# Metabolites in serum-free DMEM conditioned by Enterococcus faecalis (positive-mode LC-MS)

Here the gut commensal Enterococcus faecalis was incubated for 48 hours at 37 °C in serum-free DMEM after washing, and the bacteria were removed by centrifugation and filtration. The resulting cell-free conditioned medium, one of several microbial products screened for immune-stimulating activity against bladder cancer, was profiled by positive-mode reverse-phase LC-MS. Its contents combine unconsumed DMEM ingredients with bacterial metabolites.

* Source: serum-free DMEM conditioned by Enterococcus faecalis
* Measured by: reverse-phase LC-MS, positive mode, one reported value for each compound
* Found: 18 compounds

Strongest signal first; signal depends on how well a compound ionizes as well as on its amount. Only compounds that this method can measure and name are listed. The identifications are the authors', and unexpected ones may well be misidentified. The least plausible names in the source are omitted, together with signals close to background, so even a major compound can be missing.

* Phenylalanine
* Tyrosine
* Methionine
* Valine
* Tryptophan
* Pantothenic acid
* Lysine
* Choline
* Thiamine
* Proline
* Histidine
* Pyroglutamic acid
* Glutamic acid
* Threonine
* Methionine sulfoxide
* Adenine
* 4-Methyl-5-thiazoleethanol
* Guanosine

Amino acids and vitamins supplied by DMEM make up the top of the list, including phenylalanine, tyrosine, methionine, valine, tryptophan, pantothenate, choline and thiamine. Adenine and guanosine, which are not medium components, are detected at low intensity and may come from the bacteria.